Title: Coenzyme A

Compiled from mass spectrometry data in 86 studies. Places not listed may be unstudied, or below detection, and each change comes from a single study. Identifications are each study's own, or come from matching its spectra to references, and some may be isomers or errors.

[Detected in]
* liver (Mus musculus)  9 studies
* cultured cells (Escherichia coli)  5 studies
* brain (Mus musculus)  5 studies
* cultured cells (Klebsiella pneumoniae)  3 studies
* bone marrow-derived macrophages (Mus musculus)  3 studies
* cultured cells (Staphylococcus aureus)  3 studies
* cultured cells (Komagataella phaffii)  2 studies
* gastrocnemius muscle (Mus musculus)  2 studies
* cerebral cortex (Mus musculus)  2 studies
* cultured cells (Schizosaccharomyces pombe)  2 studies
* brain (Bombus terrestris)  1 study
* MDBK cells (Bos taurus)  1 study
* intestinal contents (Cyprinus carpio)  1 study
* muscle (Drosophila melanogaster)  1 study
* liver (Eleutheronema tetradactylum)  1 study
* biofilm (Enterococcus faecalis)  1 study
* HEK293 cells (Homo sapiens)  1 study
* HepG2 cells (Homo sapiens)  1 study
* SK-OV-3 cells (Homo sapiens)  1 study
* pluripotent stem cells (Homo sapiens)  1 study
* definitive endoderm (Homo sapiens)  1 study
* Hep3B cells (Homo sapiens)  1 study
* podocytes (Homo sapiens)  1 study
* gastric cancer cell lines (Homo sapiens)  1 study
* Ramos cells (Homo sapiens)  1 study
* B cells (Homo sapiens with Human gammaherpesvirus 4)  1 study
* PC-3M cells (Homo sapiens)  1 study
* patient-derived xenograft tumor (Homo sapiens with Mus musculus)  1 study
* MIA PaCa-2 cells (Homo sapiens)  1 study
* SCC13 cells (Homo sapiens)  1 study
* MCF-7 cells (Homo sapiens)  1 study
* MDA-MB-231 cells (Homo sapiens)  1 study
* small cell lung cancer cells (Homo sapiens)  1 study
* Lu-139 xenograft tumor (Homo sapiens with Mus musculus)  1 study
* xenograft tumor (Homo sapiens with Mus musculus)  1 study
* glioblastoma xenograft (Homo sapiens with Mus musculus)  1 study
* ascending aorta (Homo sapiens)  1 study
* Panc 10.05 cells (Homo sapiens)  1 study
* mycelium (Kitasatospora aureofaciens)  1 study
* anterior insular cortex (Macaca fascicularis)  1 study
* parietal cortex (Macaca fascicularis)  1 study
* primary visual cortex (Macaca fascicularis)  1 study
* brown adipocytes (Mus musculus)  1 study
* bone marrow-derived dendritic cells (Mus musculus)  1 study
* medial prefrontal cortex (Mus musculus)  1 study
* MSIE cells (Mus musculus)  1 study
* proximal tubular epithelial cells (Mus musculus)  1 study
* J2 macrophages (Mus musculus)  1 study
* J2 macrophages (Mus musculus with Cowpox virus)  1 study
* lens (Mus musculus)  1 study
* lens fiber cells (Mus musculus)  1 study
* skeletal muscle (Mus musculus)  1 study
* embryonic stem cells (Mus musculus)  1 study
* prostate (Mus musculus)  1 study
* quadriceps muscle (Mus musculus)  1 study
* entorhinal cortex (Mus musculus)  1 study
* primary visual cortex (Mus musculus)  1 study
* embryonic fibroblasts (Mus musculus)  1 study
* striatum (Mus musculus)  1 study
* heart (Mus musculus)  1 study
* cultured cells (Mycobacterium tuberculosis)  1 study
* cultured cells (Pasteurella multocida)  1 study
* cultured cells (Pseudomonas aeruginosa)  1 study
* cultured cells (Pseudomonas umsongensis)  1 study
* liver (Rattus norvegicus)  1 study
* NRK-49F cells (Rattus norvegicus)  1 study
* cultured cells (Saccharomyces cerevisiae)  1 study
* cultured cells (Salmonella enterica)  1 study
* leaf (Solanum habrochaites)  1 study
* glandular trichome (Solanum habrochaites)  1 study
* leaf (Solanum lycopersicum)  1 study
* glandular trichome (Solanum lycopersicum)  1 study
* cultured cells (Streptococcus pneumoniae)  1 study
* cultured cells (Streptococcus pyogenes)  1 study
* cultured cells (Streptomyces coelicolor)  1 study
* heart (Sus scrofa)  1 study
* fruiting body (Tremella fuciformis)  1 study
* hindgut (microbial community with Bombus terrestris)  1 study

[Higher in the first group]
* pvdA deletion vs wild type, both grown with 2.0 mg/L cadmium — cells of Pseudomonas umsongensis strain CR14 — 2.4x (n=6)
* spxB mutant vs wild type — Streptococcus pneumoniae D39 cells grown in chemically defined medium — quantified only in spxB mutant (n=6)
* spxB lctO double mutant vs wild type — Streptococcus pneumoniae D39 cells grown in chemically defined medium — quantified only in spxB/lctO mutant (n=6)
* fumarate vs glucose as carbon source — Escherichia coli K-12 cells grown in shake flasks — 5.2x (n=3)
* succinate vs glucose as carbon source — Escherichia coli K-12 cells grown in shake flasks — 8.1x (n=3)
* 42 °C vs 37 °C, both on glucose — Escherichia coli K-12 cells grown in shake flasks — 3x (n=3)
* stationary phase (1 d) vs exponential phase, on glucose — Escherichia coli K-12 cells grown in shake flasks — 15x (n=3)
* stationary phase (3 d) vs exponential phase, on glucose — Escherichia coli K-12 cells grown in shake flasks — 23x (n=3)
* ERRα knockout vs wild type — hearts of 15-week-old male FVB mice — 1.7x (n=8)
* ErbB2 knock-in plus ERRα knockout vs wild type — hearts of 15-week-old male FVB mice — 2.4x (n=8)
* ErbB2 knock-in plus ERRα knockout vs ErbB2 knock-in alone — hearts of 15-week-old male FVB mice — 1.6x (n=8)
* KMT9α siRNA knockdown vs control siRNA (72 h) — human PC-3M prostate cancer cells — 2.9x (n=6)

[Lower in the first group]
* strain KPC2 vs strain AJ218, both in RPMI 1640 medium — cells of Klebsiella pneumoniae clinical isolate KPC2 vs cells of Klebsiella pneumoniae clinical isolate AJ218 — 2.2x (n=6)
* pooled human serum vs RPMI 1640 medium — cells of Streptococcus pyogenes strain 5448 (M1T1) — 1.7x (n=6)
* pooled human serum vs RPMI 1640 medium — cells of Streptococcus pyogenes strain SP444 (M4) — 3x (n=6)
* pooled human serum vs RPMI 1640 medium — cells of Streptococcus pyogenes strain PS006 (M28) — 1.6x (n=6)
* pooled human serum vs RPMI 1640 medium — cells of Streptococcus pyogenes strain PS003 (M77) — 3.3x (n=6)
* definitive endoderm vs pluripotent stem cells, wild type — definitive endoderm cells differentiated from human pluripotent stem cells vs human pluripotent stem cells — 1.7x (n=8)
* high-fat diet vs standard diet, NQO1 transgenic — liver of adult male C57BL/6J mice — 2.2x (n=5)
* Hi-MYC vs wild type, both on high-fat diet — dorsolateral prostate lobes of 24-week-old FVB mice — 1.6x (n=6)
* NAMPT inhibitor FK866 (48 h) vs untreated — human small cell lung cancer cell lines (87-5, NCI-H209, Lu-139, MS-1) — 2.8x (n=4)
* GNE-617 (collected day 7) vs no inhibitor, both on niacin-free diet — Lu-139 small cell lung carcinoma xenograft tumours grown subcutaneously in NOG mice — 2.9x (n=5)